**Night versus afternoon leaf metabolites in Agave americana**

Agave americana performs crassulacean acid metabolism (CAM). It fixes CO2 at night into malic acid, stores it in the vacuole, and breaks it down during the day when the stomata are closed. Leaves of plants grown on a 12-hour photoperiod were harvested at 3 am, during the dark period, and compared with leaves harvested at 3 pm, in the light. Metabolites were measured by GC-MS of trimethylsilyl derivatives.

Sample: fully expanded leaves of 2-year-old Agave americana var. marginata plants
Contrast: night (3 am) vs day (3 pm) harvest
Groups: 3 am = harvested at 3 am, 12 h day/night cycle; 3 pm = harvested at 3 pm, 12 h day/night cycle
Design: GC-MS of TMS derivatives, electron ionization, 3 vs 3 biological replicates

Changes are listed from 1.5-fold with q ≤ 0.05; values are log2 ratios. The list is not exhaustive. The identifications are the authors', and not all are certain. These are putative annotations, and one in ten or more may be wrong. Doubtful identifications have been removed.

Of 37 compounds compared, 4 were higher and 8 lower in “3 am” than in “3 pm”.

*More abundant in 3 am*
name	log2 fold change	same direction in
Malic acid	+1.6	3/3
Phosphate	+1.3	3/3
Fumaric acid	+1.0	3/3
Aconitic acid	+0.7	3/3

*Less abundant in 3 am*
molecule	log2 fold change	same direction in
Piscidic acid	-2.1	3/3
Threonic acid 1,4-lactone	-1.3	3/3
Glyceric acid	-1.3	3/3
myo-Inositol	-1.3	3/3
Sucrose	-1.2	3/3
Citric acid	-1.0	3/3
Quinic acid	-1.0	3/3
Glycerol	-0.8	3/3

Malic acid is about three times higher at night, and fumaric and aconitic acids are also raised. This is the expected signature of nocturnal CO2 storage in organic acids. Sucrose, myo-inositol, citric acid and piscidic acid are higher in the afternoon.